PC 30:0

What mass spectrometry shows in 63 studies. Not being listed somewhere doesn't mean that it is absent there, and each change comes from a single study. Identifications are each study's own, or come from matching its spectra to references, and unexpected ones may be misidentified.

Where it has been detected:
- blood plasma (Homo sapiens); 9 studies
- blood serum (Homo sapiens); 6 studies
- heart (Mus musculus); 3 studies
- blood plasma (Macaca mulatta with Plasmodium knowlesi); 2 studies
- liver (Mus musculus); 2 studies
- embryo (Anopheles gambiae); 1 study
- young adult (Caenorhabditis elegans); 1 study
- copepodite (Calanus helgolandicus with Calanus finmarchicus); 1 study
- lung (Canis lupus familiaris); 1 study
- lung (Canis lupus familiaris with Toxocara canis); 1 study
- whole adult fly (Drosophila melanogaster); 1 study
- peripheral blood mononuclear cells (Homo sapiens); 1 study
- foreskin fibroblasts (Homo sapiens); 1 study
- Huh7 cells (Homo sapiens); 1 study
- iPSC-derived neural cells (Homo sapiens); 1 study
- skeletal muscle (Homo sapiens); 1 study
- breast cancer cell lines (Homo sapiens); 1 study
- neuroblastoma PDX-derived organoid cells (Homo sapiens); 1 study
- tear fluid (Homo sapiens); 1 study
- urine (Homo sapiens); 1 study
- kidney (Homo sapiens); 1 study
- breast milk (Homo sapiens); 1 study
- colorectal cancer organoids (Homo sapiens); 1 study
- HEK293 cells (Homo sapiens); 1 study
- esophageal squamous cell carcinoma cells (Homo sapiens); 1 study
- OVCAR-8 cells (Homo sapiens); 1 study
- corpus callosum (Homo sapiens); 1 study
- promastigotes (Leishmania donovani); 1 study
- colon (Macaca fascicularis); 1 study
- blood plasma (Macaca fascicularis with Plasmodium knowlesi); 1 study
- bone marrow plasma (Macaca fascicularis with Plasmodium knowlesi); 1 study
- bone marrow plasma (Macaca mulatta with Plasmodium knowlesi); 1 study
- gastrocnemius muscle (Mus musculus); 1 study
- C2C12 cells (Mus musculus); 1 study
- hepatocytes (Mus musculus); 1 study
- inner ear (Mus musculus); 1 study
- CD8-positive T cells (Mus musculus); 1 study
- brown adipose tissue (Mus musculus); 1 study
- cerebral cortex (Mus musculus); 1 study
- alveolar macrophages (Mus musculus); 1 study
- ovary (Mytilus edulis); 1 study
- testis (Mytilus edulis); 1 study
- blood plasma (Rattus norvegicus); 1 study
- liver (Rattus norvegicus); 1 study
- cultured cells (Saccharomyces cerevisiae); 1 study
- blood serum (Sus scrofa); 1 study
- berry (Vitis vinifera); 1 study
- ocean water column (microbial community); 1 study

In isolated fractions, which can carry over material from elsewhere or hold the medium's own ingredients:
- bone marrow, blood plasma (Macaca mulatta with Plasmodium knowlesi); 1 study
- BV-2 cells, culture medium (Mus musculus); 1 study
- SK-N-SH cells, virions (Tick-borne encephalitis virus with Homo sapiens); 1 study

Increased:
- splenic CD8+ T cells from 8-week-old C57BL/6J mice, cultured in vitro | 12 h activation vs naive (0 h) | 2.1x (n=3)
- splenic CD8+ T cells from 8-week-old C57BL/6J mice, cultured in vitro | 24 h activation vs naive (0 h) | 2.6x (n=3)
- splenic CD8+ T cells from 8-week-old C57BL/6J mice, cultured in vitro | 48 h activation vs naive (0 h) | 2.1x (n=3)
- splenic CD8+ T cells from 8-week-old C57BL/6J mice, cultured in vitro | 96 h after activation vs naive (0 h) | 2.9x (n=3)
- embryos laid by blood-fed Anopheles gambiae females | 36-38 h vs 4-6 h after laying, dsGFP control embryos | 1.7x (n=3)
- human tear fluid collected on Schirmer strips | dry eye disease vs healthy | 1.9x (n=3)

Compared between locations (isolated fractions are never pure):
- Mytilus edulis | ovary vs testis | 2.7x higher (n=43)